== Leaf metabolite changes between 20 and 40 days after topping in field-grown tobacco at one site, by GC-MS ==

Field-grown tobacco plants of cultivar K326 at the site coded LF were compared at 40 and at 20 days after topping. Topping is the removal of the flower head, after which leaves enlarge, mature and eventually senesce before harvest. Leaf extracts were derivatized and profiled by gas chromatography–mass spectrometry.

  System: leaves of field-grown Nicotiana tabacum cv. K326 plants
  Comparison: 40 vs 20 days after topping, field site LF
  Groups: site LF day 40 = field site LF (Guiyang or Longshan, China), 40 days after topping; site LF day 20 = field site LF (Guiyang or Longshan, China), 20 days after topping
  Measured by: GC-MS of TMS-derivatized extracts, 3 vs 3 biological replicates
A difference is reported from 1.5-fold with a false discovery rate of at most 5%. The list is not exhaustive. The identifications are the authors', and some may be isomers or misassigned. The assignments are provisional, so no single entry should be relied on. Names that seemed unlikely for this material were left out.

Of 52 compounds tested, 9 were higher and 12 lower in “site LF day 40” than in “site LF day 20”.

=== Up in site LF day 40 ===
Caffeic acid: 3.4x, 3/3 agree; alpha-Tocopherol: 2.3x, 3/3 agree; Glucose: 2.3x, 3/3 agree; Raffinose: 2x, 3/3 agree; Anatabine: 2x, 3/3 agree; Glucose 6-phosphate: 1.8x, 3/3 agree; Succinic acid: 1.7x, 3/3 agree; 4-Hydroxybenzoic acid: 1.7x, 3/3 agree; Galactose: 1.5x, 3/3 agree.

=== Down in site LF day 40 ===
Proline: 9.1x, 3/3 agree; Serine: 4x, 3/3 agree; Glutamine: 3.1x, 3/3 agree; Threonine: 3x, 3/3 agree; Putrescine: 2.9x, 3/3 agree; Adenine: 2.8x, 3/3 agree; Shikimic acid: 2.5x, 3/3 agree; Phytol: 2.4x, 3/3 agree; Alanine: 2.2x, 3/3 agree; Pyroglutamic acid: 2x, 3/3 agree; Leucine: 1.9x, 3/3 agree.
Quinic acid: 1.7x, 3/3 agree.

Free amino acids fall over this interval, proline most strongly, along with serine, glutamine, threonine and putrescine. Caffeic acid, glucose, raffinose and alpha-tocopherol rise. The shift develops gradually over the intermediate sampling days, which fits a maturation process more than a one-off event.